Nicotianamine

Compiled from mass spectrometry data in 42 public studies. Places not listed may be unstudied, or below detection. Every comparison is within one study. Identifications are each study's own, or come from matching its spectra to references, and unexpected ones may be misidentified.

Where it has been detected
feces (Homo sapiens): 3 studies
grain (Oryza sativa): 2 studies
leaf (Amaranthus caudatus): 1 study
seed (Amaranthus caudatus): 1 study
leaf (Amaranthus cruentus): 1 study
seed (Amaranthus cruentus): 1 study
leaf (Amaranthus hypochondriacus): 1 study
seed (Amaranthus hypochondriacus): 1 study
leaf (Arabidopsis thaliana): 1 study
leaf (Arabidopsis thaliana with Pseudomonas syringae): 1 study
seedling (Arabidopsis thaliana): 1 study
shoot (Arabidopsis thaliana): 1 study
root (Arabidopsis thaliana): 1 study
aerial parts (Arabidopsis thaliana): 1 study
taproot (Beta vulgaris): 1 study
leaf (Camelina sativa): 1 study
leaf (Camellia sinensis): 1 study
fruit pith (Citrus reticulata): 1 study
whole plant (Cremastra appendiculata): 1 study
root (Cucurbita pepo): 1 study
xylem (Dalbergia odorifera): 1 study
bract (Ephedra monosperma): 1 study
stem (Ephedra monosperma): 1 study
feces (Felis catus): 1 study
leaf (Ginkgo biloba): 1 study
shoot (Lavandula angustifolia): 1 study
bud (Lycium barbarum): 1 study
seed (Medicago truncatula): 1 study
cecal contents (Mus musculus): 1 study
feces (Mus musculus): 1 study
leaf (Nicotiana benthamiana): 1 study
leaf (Nicotiana tabacum): 1 study
flower (Oldenlandia corymbosa): 1 study
fruit (Oldenlandia corymbosa): 1 study
leaf (Oldenlandia corymbosa): 1 study
root (Oldenlandia corymbosa): 1 study
stem (Oldenlandia corymbosa): 1 study
flower (Oldenlandia diffusa): 1 study
fruit (Oldenlandia diffusa): 1 study
leaf (Oldenlandia diffusa): 1 study
root (Oldenlandia diffusa): 1 study
stem (Oldenlandia diffusa): 1 study
rhizome (Paris fargesii): 1 study
rhizome (Paris forrestii): 1 study
rhizome (Paris polyphylla): 1 study
rhizome (Paris polyphylla var. yunnanensis): 1 study
leaf (Piper sarmentosum): 1 study
cecal content (Rattus norvegicus): 1 study
flower (Salix songarica): 1 study
leaf (Salix songarica): 1 study
leaf (Solanum lycopersicum): 1 study
ovary (Solanum lycopersicum): 1 study
leaf (Solanum tuberosum): 1 study
shoot (Solanum tuberosum): 1 study
leaf (Triticum aestivum): 1 study
leaf (Vitis vinifera): 1 study

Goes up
70 vs 30 days after pollination [embryos of developing Juglans mandshurica fruit]: 10-fold (n=3)
90 vs 30 days after pollination [embryos of developing Juglans mandshurica fruit]: 8.3-fold (n=3)
antibiotic treatment vs untreated [feces of female C57BL/6J mice]: 38-fold (n=8)
cultivar Emerald Tassels vs Coral Fountain [leaves of 2-month-old greenhouse-grown Amaranthus caudatus plants]: 1.7-fold (n=3)
drought (15–20% soil water content) vs well-watered, same accessions [leaves of young glasshouse-grown Camelina sativa plants from a diversity panel of accessions]: 2.2-fold (n=34)
cultivar Hopi Red Dye vs Golden Giant [mature grains of Amaranthus cruentus]: 3.5-fold (n=3)
ahp2,3,5 triple mutant vs wild type, without NaCl [whole 11-day-old Arabidopsis thaliana seedlings grown on agar plates]: 1.8-fold (n=3)
arr1,10,12 triple mutant vs wild type, without NaCl [whole 11-day-old Arabidopsis thaliana seedlings grown on agar plates]: 3.1-fold (n=3)
ahp2,3,5 triple mutant vs wild type, both 200 mM NaCl for 24 h [whole 11-day-old Arabidopsis thaliana seedlings grown on agar plates]: 2.2-fold (n=3)

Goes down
50 vs 30 days after pollination [embryos of developing Juglans mandshurica fruit]: 2.3-fold (n=3)
virulent Psm ES4326 vs mock infiltration (48 h), local leaves [infiltrated local rosette leaves of 4-5-week-old Arabidopsis thaliana Col-0 plants]: 1.6-fold (n=6)
cultivar Hopi Red Dye vs Golden Giant [leaves of 2-month-old greenhouse-grown Amaranthus cruentus plants]: 1.7-fold (n=3)
esca scorched vs chlorotic leaves [leaves of field-grown Vitis vinifera 'Malvasia Fina' vines]: 1.5-fold (n=6)
procera mutant vs wild type, unpollinated, 4 days after anthesis [ovaries of Solanum lycopersicum cv. Micro-Tom plants]: 1.9-fold (n=6)

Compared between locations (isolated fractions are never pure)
flower vs leaf [Oldenlandia corymbosa]: 2.1-fold higher (n=6)
fruit vs flower [Oldenlandia diffusa]: 2.1-fold lower (n=6)
leaf vs root [Oldenlandia diffusa]: 3-fold lower (n=6)
stem vs root [Oldenlandia corymbosa]: 4.2-fold lower (n=6)
stem vs root [Oldenlandia diffusa]: 13-fold lower (n=6)
stem vs bract, first developmental stage [Ephedra monosperma]: 2.4-fold lower (n=3)
stem vs bract, second developmental stage [Ephedra monosperma]: 1.6-fold lower (n=3)
stem vs bract, third developmental stage [Ephedra monosperma]: 1.8-fold lower (n=3)
stem vs bract, fourth developmental stage [Ephedra monosperma]: 2.2-fold lower (n=3)